== BMP 16:1_18:1 ==

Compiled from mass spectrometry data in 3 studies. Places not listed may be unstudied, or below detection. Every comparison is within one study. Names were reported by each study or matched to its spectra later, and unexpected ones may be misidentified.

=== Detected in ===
- group 2 innate lymphoid cells (Mus musculus): 1 study
- bone marrow-derived osteoclasts (Mus musculus): 1 study
- liver (Mus musculus): 1 study

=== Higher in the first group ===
- osteoclasts differentiated with RANKL from mouse bone marrow-derived macrophages | Darapladib vs no inhibitor, both during 5 days of RANKL-induced osteoclast differentiation | 3.5× (n=5)